# DG 18:1_18:3

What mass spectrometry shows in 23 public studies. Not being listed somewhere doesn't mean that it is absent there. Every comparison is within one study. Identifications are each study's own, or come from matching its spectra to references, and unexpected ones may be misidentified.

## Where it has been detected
* blood plasma (Homo sapiens): 5 studies
* rumen fluid (Bos taurus): 1 study
* leaf (Brassica rapa): 1 study
* leaf (Camellia sinensis): 1 study
* root (Fragaria x ananassa): 1 study
* cecal contents (Gallus gallus): 1 study
* mycelium (Glomerella cingulata): 1 study
* HEK293T cells (Homo sapiens): 1 study
* breast milk (Homo sapiens): 1 study
* feces (Homo sapiens): 1 study
* blood serum (Homo sapiens): 1 study
* seed (Medicago truncatula): 1 study
* blood serum (Mus musculus): 1 study
* intestinal contents (Mus musculus): 1 study
* feces (Mus musculus): 1 study
* milk (Mus musculus): 1 study
* blood plasma (Mus musculus): 1 study
* colonic contents (Mus musculus): 1 study
* liver (Mus musculus): 1 study

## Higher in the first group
* transplant recipients without GvHD (day 90) vs healthy sibling donors [EDTA blood plasma of adults]: 1.7× (n=31)
* transplant recipients at acute GvHD onset vs healthy sibling donors [EDTA blood plasma of adults]: 1.5× (n=12)
* transplant recipients at acute GVHD onset vs healthy sibling donors [human EDTA blood plasma from adults in HLA-identical sibling stem cell transplant pairs]: 1.7× (n=26)

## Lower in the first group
* DBP-contaminated vs uncontaminated soil, high-accumulation variety [leaves of 45-day-old pot-grown choysum (Brassica rapa var. parachinensis)]: 1.6× (n=6)